Title: Metabolites identified in mouse left ventricular myocardium from control and diabetic cardiomyopathy model mice

Left ventricular heart muscle was taken from control mice and from mice given a high-fat diet plus streptozotocin, a toxin that destroys insulin-producing pancreatic beta cells, to model diabetic cardiomyopathy. Frozen tissue was extracted with methanol and acetonitrile and analysed by untargeted liquid chromatography–mass spectrometry. Identifications were made against a library of authentic standards. The list covers both groups together and gives no amounts.

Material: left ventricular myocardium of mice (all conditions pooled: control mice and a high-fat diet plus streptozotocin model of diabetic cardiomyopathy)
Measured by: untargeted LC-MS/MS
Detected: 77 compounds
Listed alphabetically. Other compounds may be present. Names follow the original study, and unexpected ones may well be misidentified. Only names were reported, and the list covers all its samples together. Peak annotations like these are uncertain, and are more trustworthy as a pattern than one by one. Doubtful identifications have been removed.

1-Methyladenosine
1-Methylhistidine
Acetylcholine
Adenine
Adenosine
ADMA
ADP
AMP
Arg-Glu
Arginine
Betaine
CAR 12:0
CAR 14:0
CAR 16:0
CAR 18:1
CAR 18:2
CAR 2:0
CAR 8:0
Carnitine
CDP-choline
Cer 18:0;O2/18:0
Choline
Citrulline
Creatine
Deoxycytidine
DG 16:0_18:1
DG 18:0_18:2
DG 18:1_18:2
FA 20:3
GABA
Glutamine
Glycerophosphocholine
Histamine
Histidine
Hypoxanthine
Isobutyrylcarnitine
Leucine
LPC 14:0
LPC 16:0
LPC 18:0
LPC 18:1
LPC 18:2
LPC P-16:0
LPE 16:0
MG 16:0
MG 18:1
N6,N6,N6-Trimethyllysine
Nicotinamide
PC 14:0_16:0
PC 16:0_16:0
PC 16:0_18:2
PC 16:0_22:6
PC 18:0_18:2
PC 18:0_20:4
PC 18:0_22:6
PC O-16:0/18:1
PC O-16:0/22:6
PC P-18:0/22:6
PE 16:0_18:2
PE 16:0_22:6
PE O-18:1_20:4
PI 18:0_20:4
Pro-Ala
Pro-Gln
Pro-Pro
S-Adenosylhomocysteine
S-Adenosylmethionine
SM 18:1;O2/18:0
SM 18:1;O2/18:1
SM 18:1;O2/22:0
SM 18:1;O2/24:1
SM 34:1;O2
Stearoyl ethanolamide
Thiamine
Thiamine monophosphate
Thiamine pyrophosphate
Trimethylamine N-oxide

Carnitine and a series of acylcarnitines from acetyl (CAR 2:0) to long-chain species are present, in line with the heart's heavy reliance on fatty acid oxidation, alongside creatine and the adenine nucleotides ADP and AMP. Thiamine is detected together with its mono- and pyrophosphate forms. Heart tissue holds blood, so some compounds, such as trimethylamine N-oxide, may partly come from circulating plasma.